# Plasma metabolites in human chronic gallbladder carriers of Salmonella Typhi versus non-carrier cholecystectomy patients

Plasma was collected from patients in Nepal having their gallbladder removed, and their bile was cultured to find who carried Salmonella Typhi in the gallbladder. Chronic carriers usually have no symptoms but shed the bacterium intermittently in faeces, which helps sustain typhoid transmission. Patients whose bile grew no bacteria serve as surgical controls, and plasma metabolites were profiled by two-dimensional gas chromatography–mass spectrometry after silylation.

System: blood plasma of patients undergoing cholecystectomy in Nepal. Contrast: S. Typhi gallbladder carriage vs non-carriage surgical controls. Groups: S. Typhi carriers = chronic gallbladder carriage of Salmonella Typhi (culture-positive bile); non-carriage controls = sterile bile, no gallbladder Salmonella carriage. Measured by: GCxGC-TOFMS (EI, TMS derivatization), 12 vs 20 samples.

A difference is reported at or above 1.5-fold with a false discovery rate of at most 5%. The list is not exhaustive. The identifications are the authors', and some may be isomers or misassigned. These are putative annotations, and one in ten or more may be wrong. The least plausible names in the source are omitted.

Of 76 compounds compared, none was higher and 1 lower in “S. Typhi carriers” than in “non-carriage controls”.

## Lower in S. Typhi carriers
Uric acid: 2.1-fold.

Uric acid, the end product of purine breakdown in humans, passes the significance threshold and is lower in carriers. Plasma uric acid also depends on sex, diet and kidney function, which may differ between carriers and controls, so the difference should be read with that in mind.